# Nasal lavage metabolites in children with Henoch-Schonlein purpura nephritis versus healthy children (HILIC LC-MS, negative mode)

Saline nasal lavage fluid was collected from children with Henoch-Schonlein purpura nephritis, the kidney-involving form of IgA vasculitis, and from healthy children, and the cell-free supernatant was profiled by untargeted LC-MS in negative mode. The study aimed to relate the nasal microbiota and metabolome to this disease.

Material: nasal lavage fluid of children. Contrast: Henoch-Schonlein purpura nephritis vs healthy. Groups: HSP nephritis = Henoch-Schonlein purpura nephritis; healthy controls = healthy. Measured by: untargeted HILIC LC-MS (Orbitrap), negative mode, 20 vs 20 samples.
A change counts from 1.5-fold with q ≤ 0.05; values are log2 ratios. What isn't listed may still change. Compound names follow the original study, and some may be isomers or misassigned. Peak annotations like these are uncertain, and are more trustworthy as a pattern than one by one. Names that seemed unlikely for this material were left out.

Of 50 compounds tested, 5 were higher and none lower in “HSP nephritis” than in “healthy controls”.

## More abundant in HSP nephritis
molecule,log2 ratio,replicates agreeing
FA 20:1,+1.3,15/20
FA 20:2,+1.2,17/20
Arachidic acid,+1.1,19/20
FA 24:1,+0.9,18/20
Cholesterol sulfate,+0.6,17/20

The compounds higher in nephritis are long-chain free fatty acids, including monounsaturated and very-long-chain species, together with cholesterol sulfate, an epithelial lipid. Patients may have been receiving medication, so treatment effects cannot be separated from disease, and lavage recovery varies between children.